**Tunicamycin versus solvent control in shoots of wild-type Arabidopsis seedlings: lipid changes**

Wild-type Col-0 Arabidopsis seedlings were grown in vitro for 14 days on medium containing tunicamycin or DMSO, and their shoots were profiled by lipidomics. Tunicamycin inhibits N-linked glycosylation in the endoplasmic reticulum, causing chronic ER stress and activating the unfolded protein response.

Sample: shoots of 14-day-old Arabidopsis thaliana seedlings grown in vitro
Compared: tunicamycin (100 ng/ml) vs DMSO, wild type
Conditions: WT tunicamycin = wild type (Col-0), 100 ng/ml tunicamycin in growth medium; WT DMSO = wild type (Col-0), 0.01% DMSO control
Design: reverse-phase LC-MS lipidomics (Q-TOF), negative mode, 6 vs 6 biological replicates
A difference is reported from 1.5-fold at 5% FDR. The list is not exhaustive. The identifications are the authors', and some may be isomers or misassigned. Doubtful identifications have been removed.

Of 79 compounds tested, 1 was higher and 3 lower in “WT tunicamycin” than in “WT DMSO”.

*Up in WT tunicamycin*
MGDG 18:3_18:3;O2  2.1x

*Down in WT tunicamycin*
LPC 18:3  3.2x
Docosyl caffeate  2x
PC 16:3_18:3  1.7x

Few lipids pass the threshold in wild-type shoots. A doubly oxygenated MGDG 18:3_18:3 rises about two-fold, while LPC 18:3, docosyl caffeate and PC 16:3_18:3 decrease.